## PE P-18:0_20:3

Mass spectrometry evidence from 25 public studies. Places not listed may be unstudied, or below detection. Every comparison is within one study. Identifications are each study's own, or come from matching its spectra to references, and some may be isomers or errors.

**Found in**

- blood plasma (Homo sapiens) — 2 studies
- lung (Canis lupus familiaris) — 1 study
- lung (Canis lupus familiaris with Toxocara canis) — 1 study
- HCT116 cells (Homo sapiens) — 1 study
- iPSC-derived brain organoids (Homo sapiens) — 1 study
- HEC-1-B cells (Homo sapiens) — 1 study
- 786-O xenograft tumor (Homo sapiens with Mus musculus) — 1 study
- saliva (Homo sapiens) — 1 study
- urine (Homo sapiens) — 1 study
- blood serum (Homo sapiens) — 1 study
- gingiva (Homo sapiens) — 1 study
- meningioma (Homo sapiens) — 1 study
- OVCAR-8 cells (Homo sapiens) — 1 study
- PANC-1 cells (Homo sapiens) — 1 study
- SW1990 cells (Homo sapiens) — 1 study
- BV-2 cells (Mus musculus) — 1 study
- skin wound (Mus musculus) — 1 study
- spleen B cells (Mus musculus) — 1 study
- skin (Mus musculus) — 1 study
- colon (Mus musculus) — 1 study
- C2C12 cells (Mus musculus) — 1 study
- brain (Mus musculus) — 1 study
- eye (Mus musculus) — 1 study
- cerebral cortex (Mus musculus) — 1 study
- retina (Mus musculus) — 1 study
- alveolar macrophages (Mus musculus) — 1 study
- liver (Mus musculus) — 1 study
- blubber (Tursiops truncatus) — 1 study

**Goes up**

- human meningioma tumour tissue; grade III (anaplastic) vs grade I (benign) meningioma: 1.5× (n=6)

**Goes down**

- human blood plasma; rheumatoid arthritis not responding to treatment vs healthy: 2.4× (n=10)
- serum of adult COVID-19 patients without major comorbidities; fatal vs asymptomatic COVID-19: 2× (n=16)
- human HCT116 colorectal cancer cells; ECI2 overexpression vs negative control vector: 1.5× (n=3)
- human OVCAR-8 ovarian carcinoma cells; MMD knockout vs non-targeting control: 1.9× (n=3)